**Metabolite levels across embryonic days 15, 21 and 27 in Yulin black duck skin (negative-mode LC-MS)**

Skin was sampled from female Yulin black duck embryos at embryonic days 15, 21 and 27, spanning mid-incubation to just before hatching at about four weeks. This black-skinned breed is valued for its pigmented skin. Metabolites were profiled by untargeted reversed-phase LC-MS in negative ion mode.

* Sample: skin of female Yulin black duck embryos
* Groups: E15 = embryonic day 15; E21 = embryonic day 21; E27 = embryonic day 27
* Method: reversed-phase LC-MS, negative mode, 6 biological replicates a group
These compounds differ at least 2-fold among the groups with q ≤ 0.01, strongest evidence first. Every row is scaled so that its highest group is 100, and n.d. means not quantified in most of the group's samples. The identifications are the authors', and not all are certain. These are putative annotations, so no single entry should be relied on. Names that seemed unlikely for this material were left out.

| Compound | E15 | E21 | E27 |
| --- | --- | --- | --- |
| UDP-N-acetylglucosamine | 100 | 37 | 1 |
| Tyrosine | 4 | 68 | 100 |
| Guanosine | 100 | 28 | 11 |
| PI 18:0_22:6 | 100 | 23 | 5 |
| FA 18:3 | 17 | 93 | 100 |
| PI 18:0_22:5 | 100 | 37 | 8 |
| alpha-D-Glucose | 20 | 100 | 45 |
| LPC 18:2 | 17 | 41 | 100 |
| Phosphoethanolamine | 100 | 79 | 20 |
| LPC 20:4 | 26 | 34 | 100 |
| Ribose | 100 | 36 | 33 |
| Deoxyguanosine | 25 | 32 | 100 |
| N-Acetylneuraminic acid | 36 | 74 | 100 |
| 2-Aminoadipic acid | 51 | 100 | 38 |
| gamma-Glu-Leu | 38 | 100 | 28 |
| Glyceric acid | 34 | 85 | 100 |
| FA 20:1 | 35 | 100 | 60 |
| FA 20:3 | 41 | 100 | 93 |
| Pantothenic acid | 82 | 100 | 36 |
| FA 20:2 | 43 | 100 | 70 |
| LPE 16:0 | 100 | 65 | 46 |

Tyrosine climbs steadily from E15 to E27. Over the same period UDP-N-acetylglucosamine, guanosine and the phosphatidylinositols carrying 22-carbon chains fall sharply. Embryonic skin includes developing feather follicles and underlying dermis, so part of the change may reflect shifting tissue composition.